Title: Phenylacetylcarnitine

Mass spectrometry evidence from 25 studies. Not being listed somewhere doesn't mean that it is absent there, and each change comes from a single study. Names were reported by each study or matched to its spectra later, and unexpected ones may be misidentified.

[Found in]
- blood plasma (Homo sapiens)	13 studies
- blood serum (Homo sapiens)	6 studies
- blood serum (Mus musculus)	3 studies
- urine (Homo sapiens)	1 study
- patient-derived xenograft tumor (Homo sapiens with Mus musculus)	1 study
- placenta (Mus musculus)	1 study
- fetal serum (Mus musculus)	1 study
- blood serum (Rattus norvegicus)	1 study
- blood serum (Sus scrofa)	1 study

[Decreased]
- transplant recipients at acute GvHD onset vs healthy sibling donors [EDTA blood plasma of adults]: 2.2× (n=12)
- transplant recipients at acute GVHD onset vs healthy sibling donors [human EDTA blood plasma from adults in HLA-identical sibling stem cell transplant pairs]: 2× (n=26)